## Sphinganine

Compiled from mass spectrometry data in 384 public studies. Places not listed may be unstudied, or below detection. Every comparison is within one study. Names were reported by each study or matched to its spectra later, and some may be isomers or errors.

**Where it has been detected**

blood serum (Mus musculus)	30 studies
feces (Homo sapiens)	28 studies
feces (Mus musculus)	26 studies
blood serum (Homo sapiens)	21 studies
blood plasma (Homo sapiens)	17 studies
liver (Mus musculus)	15 studies
blood serum (Rattus norvegicus)	13 studies
cecal contents (Mus musculus)	10 studies
blood plasma (Mus musculus)	8 studies
colon contents (Mus musculus)	7 studies
brain (Mus musculus)	5 studies
cecal contents (Gallus gallus)	4 studies
intestinal contents (Mus musculus)	4 studies
hippocampus (Mus musculus)	4 studies
feces (Rattus norvegicus)	4 studies
rumen fluid (Bos taurus)	3 studies
cecal contents (Rattus norvegicus)	3 studies
cultured cells (Saccharomyces cerevisiae)	3 studies
blood serum (Sus scrofa)	3 studies
feces (Sus scrofa)	3 studies
rectal contents (Bos taurus)	2 studies
head (Drosophila melanogaster)	2 studies
blood plasma (Gallus gallus)	2 studies
HEK293 cells (Homo sapiens)	2 studies
sputum (Homo sapiens)	2 studies
breast milk (Homo sapiens)	2 studies
cerebral cortex (Mus musculus)	2 studies
RAW264.7 cells (Mus musculus)	2 studies
gastrocnemius muscle (Mus musculus)	2 studies
heart (Mus musculus)	2 studies
quadriceps muscle (Mus musculus)	2 studies
liver (Oncorhynchus mykiss)	2 studies
grain (Oryza sativa)	2 studies
esophagus (Rattus norvegicus)	2 studies
blood plasma (Rattus norvegicus)	2 studies
blood plasma (Sus scrofa)	2 studies
Sertoli cells (Sus scrofa)	2 studies
bloodstream form (Trypanosoma brucei)	2 studies
coral fragment (Acropora digitifera)	1 study
skin (Ahaetulla prasina)	1 study
seed (Amaranthus caudatus)	1 study
leaf (Amaranthus cruentus)	1 study
seed (Amaranthus cruentus)	1 study
leaf (Amaranthus hypochondriacus)	1 study
seed (Amaranthus hypochondriacus)	1 study
jejunal contents (Anas platyrhynchos)	1 study
liver (Aquarana catesbeiana)	1 study
whole plant (Arabidopsis thaliana)	1 study
mycelium (Aspergillus fumigatus)	1 study
polyp (Aurelia coerulea)	1 study
polyp (Aurelia coerulea with Bacillus paramycoides)	1 study
rumen fluid (Bos grunniens)	1 study
jejunum (Bos grunniens)	1 study
jejunum (Bos grunniens with Escherichia coli)	1 study
jejunum (Bos grunniens with Escherichia coli with Pediococcus pentosaceus)	1 study
feces (Bos taurus)	1 study
blood serum (Bos taurus)	1 study
milk (Bos taurus)	1 study
cultured cells (Candida albicans)	1 study
cultured cells (Candida glabrata)	1 study
ovary (Canis lupus familiaris)	1 study
blood plasma (Canis lupus familiaris)	1 study
skeletal muscle (Capra hircus)	1 study
rectal contents (Capra hircus)	1 study
rumen fluid (Capra hircus)	1 study
blood serum (Capra hircus)	1 study
ovary (Capra hircus)	1 study
uterus (Capra hircus)	1 study
feces (Cervus elaphus)	1 study
antler tip mesenchyme (Cervus nippon)	1 study
seed (Chenopodium album)	1 study
seed (Chenopodium formosanum)	1 study
seed (Chenopodium quinoa)	1 study
sperm (Crassostrea gigas)	1 study
oocytes (Crassostrea gigas)	1 study
intestinal contents (Cyprinus carpio)	1 study
hindgut (Cyprinus carpio)	1 study
hindgut (Cyprinus carpio with Aeromonas hydrophila)	1 study
intestine (Danio rerio)	1 study
mycelium (Diaporthe nobilis with Bacillus velezensis)	1 study
whole body (Drosophila melanogaster)	1 study
gut (Eisenia fetida)	1 study
epidermis (Epinephelus fuscoguttatus x Epinephelus lanceolatus)	1 study
hepatopancreas (Eriocheir sinensis)	1 study
cultured cells (Euglena gracilis)	1 study
feces (Felis catus)	1 study
blood plasma (Gallus gallus with Mycoplasma synoviae)	1 study
cecum (Gallus gallus)	1 study
jejunal contents (Gallus gallus)	1 study
subcutaneous adipose tissue (Gallus gallus domesticus)	1 study
leaf (Ginkgo biloba)	1 study
mycelium (Glomerella cingulata)	1 study
nasal cavity (Homo sapiens)	1 study
liver (Homo sapiens)	1 study
HONE-1 cells (Homo sapiens)	1 study
T47D cells (Homo sapiens)	1 study
carotid atherosclerotic plaque (Homo sapiens)	1 study
HepG2 cells (Homo sapiens)	1 study
NCI-H2452 cells (Homo sapiens)	1 study
bronchoalveolar lavage fluid (Homo sapiens with Mycoplasma pneumoniae)	1 study
vagina (Homo sapiens)	1 study
HCT116 cells (Homo sapiens)	1 study
H1792 cells (Homo sapiens)	1 study
bronchoalveolar lavage fluid (Homo sapiens)	1 study
colostrum (Homo sapiens)	1 study
dried blood spot (Homo sapiens)	1 study
diabetic foot ulcer (Homo sapiens with Staphylococcus aureus)	1 study
colon (Homo sapiens)	1 study
THLE-2 cells (Homo sapiens)	1 study
monocytes (Homo sapiens)	1 study
adipose tissue (Homo sapiens)	1 study
seminal plasma (Homo sapiens)	1 study
platelets (Homo sapiens)	1 study
N/TERT-1 cells (Homo sapiens)	1 study
glioma cells (Homo sapiens)	1 study
biliary organoids (Homo sapiens)	1 study
podocytes (Homo sapiens)	1 study
AGS cells (Homo sapiens with Helicobacter pylori)	1 study
AGS cells (Homo sapiens with Helicobacter pylori with Latilactobacillus sakei)	1 study
AGS cells (Homo sapiens)	1 study
corneal epithelial cells (Homo sapiens)	1 study
corneal epithelial cells (Homo sapiens with Panax notoginseng)	1 study
A2780/DDP cells (Homo sapiens)	1 study
bronchial epithelial lining fluid (Homo sapiens)	1 study
Ramos cells (Homo sapiens)	1 study
urine (Homo sapiens)	1 study
PC-3M cells (Homo sapiens)	1 study
skin (Homo sapiens)	1 study
patient-derived xenograft tumor (Homo sapiens with Mus musculus)	1 study
breast tumor (Homo sapiens)	1 study
meconium (Homo sapiens)	1 study
leukocytes (Homo sapiens)	1 study
oropharynx (Homo sapiens)	1 study
uterine fluid (Homo sapiens)	1 study
semen (Homo sapiens)	1 study
MCF-7 cells (Homo sapiens)	1 study
MDA-MB-231 cells (Homo sapiens)	1 study
activated T cells (Homo sapiens)	1 study
glioblastoma xenograft (Homo sapiens with Mus musculus)	1 study
H9 embryonic stem cells (Homo sapiens)	1 study
colorectum (Homo sapiens)	1 study
in vitro-differentiated adipocytes (Homo sapiens)	1 study
pancreas (Homo sapiens)	1 study
Panc 10.05 cells (Homo sapiens)	1 study
ISE6 cells (Ixodes scapularis)	1 study
ISE6 cells (Ixodes scapularis with Anaplasma phagocytophilum)	1 study
ISE6 cells (Ixodes scapularis with Borrelia burgdorferi)	1 study
ISE6 cells (Ixodes scapularis with Rickettsia buchneri)	1 study
promastigotes (Leishmania donovani)	1 study
hemolymph plasma (Litopenaeus vannamei with Vibrio parahaemolyticus)	1 study
colon (Macaca fascicularis)	1 study
seed (Medicago truncatula)	1 study
intestinal contents (Micropterus salmoides)	1 study
duodenal contents (Mus musculus)	1 study
jejunal contents (Mus musculus)	1 study
ileal contents (Mus musculus)	1 study
feces (Mus musculus with Romboutsia ilealis)	1 study
hematopoietic stem cells (Mus musculus)	1 study
B16 cells (Mus musculus)	1 study
tumor-associated macrophages (Mus musculus)	1 study
oral squamous cell carcinoma (Mus musculus)	1 study
femur (Mus musculus)	1 study
group 2 innate lymphoid cells (Mus musculus)	1 study
medial prefrontal cortex (Mus musculus)	1 study
frontal lobe (Mus musculus)	1 study
colon (Mus musculus)	1 study
MSIE cells (Mus musculus)	1 study
feces (Mus musculus with Saccharomyces boulardii)	1 study
MC3T3-E1 cells (Mus musculus)	1 study
intestine (Mus musculus)	1 study
liver tumor (Mus musculus)	1 study
colorectal tumor (Mus musculus)	1 study
subcutaneous adipose tissue (Mus musculus)	1 study
lung (Mus musculus)	1 study
gut contents (Mus musculus)	1 study
NIH-3T3 cells (Mus musculus)	1 study
epididymal white adipose tissue (Mus musculus)	1 study
skeletal muscle (Mus musculus)	1 study
visceral white adipose tissue (Mus musculus)	1 study
embryonic stem cells (Mus musculus)	1 study
prostate (Mus musculus)	1 study
placenta (Mus musculus)	1 study
fetal serum (Mus musculus)	1 study
embryonic fibroblasts (Mus musculus)	1 study
kidney (Mus musculus)	1 study
striatum (Mus musculus)	1 study
colon contents (Mus musculus with Trichinella spiralis)	1 study
bone marrow stromal cells (Mus musculus)	1 study
bone marrow monocytes (Mus musculus)	1 study
testis (Mus musculus)	1 study
blood serum (Oreochromis niloticus)	1 study
longissimus dorsi muscle (Oryctolagus cuniculus)	1 study
abdominal aorta (Oryctolagus cuniculus)	1 study
seed (Oryza sativa)	1 study
blood plasma (Ovis aries)	1 study
blood serum (Ovis aries)	1 study
colonic contents (Ovis aries)	1 study
feces (Ovis aries)	1 study
rumen contents (Ovis aries)	1 study
longissimus dorsi muscle (Ovis aries)	1 study
feces (Panthera tigris altaica)	1 study
left ventricle (Papio anubis)	1 study
rhizome (Paris polyphylla)	1 study
mycelium (Penicillium italicum)	1 study
leaf (Piper sarmentosum)	1 study
flower (Piper sarmentosum)	1 study
fruit (Piper sarmentosum)	1 study
root (Piper sarmentosum)	1 study
stem (Piper sarmentosum)	1 study
brain (Rattus norvegicus)	1 study
liver (Rattus norvegicus)	1 study
lung (Rattus norvegicus)	1 study
intestinal contents (Rattus norvegicus)	1 study
CTX TNA2 cells (Rattus norvegicus)	1 study
gill (Scapharca subcrenata)	1 study
midgut (Sesamia inferens)	1 study
liver (Silurus meridionalis)	1 study
leaf (Solanum tuberosum)	1 study
immature Sertoli cells (Sus scrofa)	1 study
biceps femoris muscle (Sus scrofa)	1 study
colon contents (Sus scrofa)	1 study
abdominal subcutaneous adipose tissue (Sus scrofa)	1 study
perivascular adipose tissue (Sus scrofa)	1 study
bone marrow adipose tissue (Sus scrofa)	1 study
mesenteric adipose tissue (Sus scrofa)	1 study
epicardial adipose tissue (Sus scrofa)	1 study
omental adipose tissue (Sus scrofa)	1 study
subcutaneous adipose tissue (Sus scrofa)	1 study
intermuscular adipose tissue (Sus scrofa)	1 study
mammary adipose tissue (Sus scrofa)	1 study
pericardial adipose tissue (Sus scrofa)	1 study
perirenal adipose tissue (Sus scrofa)	1 study
retroperitoneal adipose tissue (Sus scrofa)	1 study
spleen-associated adipose tissue (Sus scrofa)	1 study
placenta (Sus scrofa)	1 study
heart (Sus scrofa)	1 study
ileum (Sus scrofa)	1 study
jejunal contents (Sus scrofa)	1 study
larva (Thitarodes xiaojinensis with Ophiocordyceps sinensis)	1 study
leaf (Vitis vinifera)	1 study
leaf (Zea mays)	1 study
facial skin (microbial community with Mus musculus)	1 study
compost (microbial community with Agaricus bisporus)	1 study
supragingival dental plaque (microbial community with Homo sapiens)	1 study

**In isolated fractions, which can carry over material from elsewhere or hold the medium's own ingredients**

cultured cells, culture medium (Acinetobacter lwoffii)	1 study
duodenum, mucus (Camelus bactrianus)	1 study
jejunum, mucus (Camelus bactrianus)	1 study
ileum, mucus (Camelus bactrianus)	1 study
PANC-1 cells, culture medium (Homo sapiens)	1 study
Ect1/E6E7 cells, culture medium (Homo sapiens)	1 study
Ect1/E6E7 cells, culture medium (Homo sapiens with Acinetobacter lwoffii)	1 study
gastric cancer organoids, culture medium (Homo sapiens)	1 study
fecal microbiota, extracellular vesicles (Homo sapiens)	1 study
cultured cells, culture medium (Saccharomyces cerevisiae)	1 study
cultured cells, culture medium (Saccharomyces cerevisiae with Weissella confusa)	1 study
cultured cells, culture medium (Weissella confusa)	1 study
fecal microbiota, extracellular vesicles (microbial community)	1 study

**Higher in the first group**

human EDTA blood plasma from adults in HLA-identical sibling stem cell transplant pairs | acute GVHD onset vs no GVHD (day 90), allogeneic stem cell transplant recipients | 1.6× (n=26)
human EDTA blood plasma from adults in HLA-identical sibling stem cell transplant pairs | transplant recipients at acute GVHD onset vs healthy sibling donors | 1.6× (n=26)
human blood serum | sepsis vs healthy | 4.2× (n=13)
cultured bloodstream-form Trypanosoma brucei Lister 427 cells | acoziborole-resistant vs wild type, both with acoziborole | 2× (n=4)
feces of mice | non-absorbable antibiotics vs saline, both after total lung irradiation | 5× (n=6)
colonic feces of Sprague-Dawley rats | podophyllotoxin vs control | 96× (n=7)
feces of Gansu red deer (Cervus elaphus kansuensis) | wild vs captive red deer | 5.9× (n=6)
mature unmilled grains of Asian rice (Oryza sativa) varieties | black rice varieties vs brown rice varieties | 2.9× (n=4)
mature unmilled grains of Asian rice (Oryza sativa) varieties | red rice varieties vs brown rice varieties | 2.1× (n=4)
human Hep-G2 hepatoblastoma cells | antimycin A (2 h) vs DMSO vehicle | 3.4× (n=4)
pancreatic tissue from patients with pancreatic ductal adenocarcinoma | PDAC tumor vs non-tumor pancreatic tissue | 1.8× (n=33)
dorsolateral prostate lobes of 24-week-old FVB mice | Hi-MYC vs wild type, both on control diet | 2.9× (n=6)
dorsolateral prostate lobes of 24-week-old FVB mice | Hi-MYC vs wild type, both on high-fat diet | 2.1× (n=6)
bodies (thorax and abdomen) of adult male Drosophila melanogaster (w1118CS) | refed with glucose (1 h) vs fasted, on control diet | 3.3× (n=5)

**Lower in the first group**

blood serum of 87-week-old female C57BL/6J mice | 8 h time-restricted feeding (fasted overnight) vs ad libitum feeding (not fasted) | 1.6× (n=7)
cultured bloodstream-form Trypanosoma brucei Lister 427 cells | acoziborole vs untreated, wild-type cells | 2.1× (n=4)
brain tissue (cerebellum and olfactory bulbs removed) of mice | lethal-dose etomidate vs control | 1.6× (n=5)
mid-brain segment including basal ganglia of C57BL/6 mice | postnatal day 56 vs postnatal day 21, vehicle-treated | 2× (n=6)
colorectal tumours of AOM/DSS-treated female C57BL/6J mice | Faecalibacterium prausnitzii plus Peptostreptococcus stomatis vs no bacterial intervention | 1.7× (n=3)
Candida glabrata cells incubated in DMEM | ASN2 deletion vs wild type, both 3 h in DMEM | 6.1× (n=6)
feces of mice | ketogenic diet vs control purified diet | 4.6× (n=5)
feces of mice | DSS-induced colitis vs healthy | 2.6× (n=9)
feces of female C57BL/6J mice | antibiotic treatment vs untreated | 4.7× (n=8)
human Hep-G2 hepatoblastoma cells | phenanthrene-9,10-dione (2 h) vs DMSO vehicle | 2.2× (n=4)
human Hep-G2 hepatoblastoma cells | FCCP (2 h) vs DMSO vehicle | 9.3× (n=4)
liver of C57BL/6 mice | postnatal day 56 vs postnatal day 21, vehicle-treated | 2× (n=6)
bodies (thorax and abdomen) of adult male Drosophila melanogaster (w1118CS) | high sugar diet (7 days) vs control diet, both refed with glucose | 4.8× (n=5)